# Named metabolites in stems of vegetative Peucedanum praeruptorum

Peucedanum praeruptorum is a medicinal Apiaceae herb rich in coumarins. Stems of garden-grown plants before flowering were extracted in methanol and profiled by untargeted liquid chromatography–mass spectrometry in positive ion mode, with names assigned by spectral library matching. Signal intensity reflects ionization efficiency as well as amount.

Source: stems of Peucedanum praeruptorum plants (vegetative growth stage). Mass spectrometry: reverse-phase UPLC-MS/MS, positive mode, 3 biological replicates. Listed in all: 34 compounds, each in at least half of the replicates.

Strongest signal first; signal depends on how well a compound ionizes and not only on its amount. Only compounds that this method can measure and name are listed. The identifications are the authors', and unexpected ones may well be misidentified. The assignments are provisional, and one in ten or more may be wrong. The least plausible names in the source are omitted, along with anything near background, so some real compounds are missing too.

rank	metabolite
1	Adenosine
2	Psoralen
3	Pro-Leu
4	Pipecolic acid
5	Glucose 1-phosphate
6	Isoleucine
7	Guanine
8	Adenine
9	Columbianetin
10	Methionine
11	Val-Pro
12	Arginine
13	Trigonelline
14	3,4-Dihydroxybenzaldehyde
15	5'-Methylthioadenosine
16	Deoxyadenosine
17	Histidine
18	2-Aminoadipic acid
19	Marmesin
20	Glutathione disulfide
21	Ferulic acid
22	Inosine
23	Esculetin
24	Syringic acid
25	Spermidine
26	AMP
27	Peucedanol
28	FMN
29	Thymidine
30	7-Demethylsuberosin
31	Rutin
32	Skimmin
33	alpha-Linolenic acid
34	Isoquercitrin

Psoralen is the second-strongest named signal after adenosine. Other furanocoumarin-related compounds are also present, including columbianetin, marmesin, peucedanol and 7-demethylsuberosin.